## SPB 16:1;O2

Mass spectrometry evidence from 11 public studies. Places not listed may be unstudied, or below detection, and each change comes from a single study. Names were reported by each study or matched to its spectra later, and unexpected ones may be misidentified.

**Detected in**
  blood plasma (Homo sapiens) [3 studies]
  coral fragment (Acropora digitifera) [1 study]
  HK-2 cells (Homo sapiens) [1 study]
  blood plasma (Mus musculus) [1 study]
  duodenal contents (Mus musculus) [1 study]
  jejunal contents (Mus musculus) [1 study]
  ileal contents (Mus musculus) [1 study]
  colon contents (Mus musculus) [1 study]
  MPC-5 cells (Mus musculus) [1 study]
  NIH-3T3 cells (Mus musculus) [1 study]
  liver (Mus musculus) [1 study]
  skeletal muscle (Mus musculus) [1 study]
  skin (Mus musculus) [1 study]

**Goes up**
  high-fat diet vs standard diet, wild type [liver of adult male C57BL/6J mice]: 2.2× (n=5)
  high-fat diet vs standard diet, NQO1 transgenic [liver of adult male C57BL/6J mice]: 2.4× (n=5)
  high-fat diet vs standard diet, wild type [skeletal muscle of adult male C57BL/6J mice]: 4× (n=5)
  high-fat diet vs standard diet, NQO1 transgenic [skeletal muscle of adult male C57BL/6J mice]: 2.5× (n=5)

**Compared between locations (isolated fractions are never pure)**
  colonic vs duodenal contents, control mice [Mus musculus]: 2.2× higher (n=6)